Oxindole-3-acetic acid

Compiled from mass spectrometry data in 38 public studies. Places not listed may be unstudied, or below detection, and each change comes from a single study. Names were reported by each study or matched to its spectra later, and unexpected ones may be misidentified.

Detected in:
blood serum (Mus musculus) | 6 studies
urine (Homo sapiens) | 4 studies
feces (Homo sapiens) | 4 studies
feces (Mus musculus) | 2 studies
cecal contents (Mus musculus) | 2 studies
leaf (Amaranthus caudatus) | 1 study
seed (Amaranthus caudatus) | 1 study
leaf (Amaranthus cruentus) | 1 study
seed (Amaranthus cruentus) | 1 study
leaf (Amaranthus hypochondriacus) | 1 study
leaf (Arabidopsis thaliana) | 1 study
leaf (Arabidopsis thaliana with Botrytis cinerea) | 1 study
whole plant (Arabidopsis thaliana) | 1 study
blood serum (Bos taurus) | 1 study
leaf (Camellia sinensis) | 1 study
root (Cucurbita pepo) | 1 study
bract (Ephedra monosperma) | 1 study
feces (Felis catus) | 1 study
cecal contents (Gallus gallus) | 1 study
colostrum (Homo sapiens) | 1 study
blood serum (Homo sapiens) | 1 study
colon contents (Mus musculus) | 1 study
colonic contents (Mus musculus) | 1 study
blood plasma (Mus musculus) | 1 study
fetal serum (Mus musculus) | 1 study
liver (Mus musculus) | 1 study
grain (Oryza sativa) | 1 study
cecal content (Rattus norvegicus) | 1 study
blood serum (Rattus norvegicus) | 1 study
hippocampus (Rattus norvegicus) | 1 study
blood serum (Sus scrofa) | 1 study
cecal content (Sus scrofa) | 1 study
leaf (Zea mays) | 1 study

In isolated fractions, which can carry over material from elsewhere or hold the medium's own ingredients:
cultured cells, culture medium (Lactobacillus crispatus) | 1 study

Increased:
cecal transfer from exercise-trained vs sedentary donors, both with hindlimb immobilization, in blood serum of adult female C57BL/6J mice: 2.7x (n=9)
4 h vs 8 h time-restricted feeding, both fasted overnight, in blood serum of 87-week-old female C57BL/6J mice: 4.3x (n=7)
cecal transfer from exercise-trained vs sedentary donors, both with hindlimb immobilization, in gastrocnemius muscle of adult female C57BL/6J mice: 2.1x (n=9)

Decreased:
Envigo (hyperparasitemia-susceptible) vs Jackson (resistant) vendor mice, in blood serum of 7-week-old female C57BL/6 mice: 2x (n=6)
calorie restriction (fasted overnight) vs ad libitum feeding (not fasted), in blood serum of 87-week-old female C57BL/6J mice: 2.3x (n=8)
calorie restriction in two meals (fasted overnight) vs ad libitum feeding (not fasted), in blood serum of 87-week-old female C57BL/6J mice: 2.5x (n=8)
8 h time-restricted feeding (fasted overnight) vs ad libitum feeding (not fasted), in blood serum of 87-week-old female C57BL/6J mice: 3.6x (n=7)
fourth vs first developmental stage, bracts, in bracts of field-grown Ephedra monosperma plants: 3.7x (n=3)
inflammatory bowel disease vs healthy, in feces of pet cats: 20x (n=11)
alimentary small cell lymphoma vs healthy, in feces of pet cats: 8.9x (n=11)
antibiotic treatment vs untreated, in feces of female C57BL/6J mice: 15x (n=8)
black rice varieties vs brown rice varieties, in mature unmilled grains of Asian rice (Oryza sativa) varieties: 2.3x (n=4)
black rice varieties vs red rice varieties, in mature unmilled grains of Asian rice (Oryza sativa) varieties: 1.6x (n=24)
PEG-6000 osmotic stress (48 h) vs before treatment, in leaves of Zea mays B73 seedlings: 2x (n=3)
ultra-processed diet vs unprocessed diet (2 weeks each, crossover), in urine (spot and 24-h) of adults in an inpatient feeding trial: 2.8x (n=20)

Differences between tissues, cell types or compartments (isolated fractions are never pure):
stem vs bract, first developmental stage, in Ephedra monosperma: quantified only in bract stage 1 (n=3)
stem vs bract, second developmental stage, in Ephedra monosperma: quantified only in bract stage 2 (n=3)
stem vs bract, third developmental stage, in Ephedra monosperma: quantified only in bract stage 3 (n=3)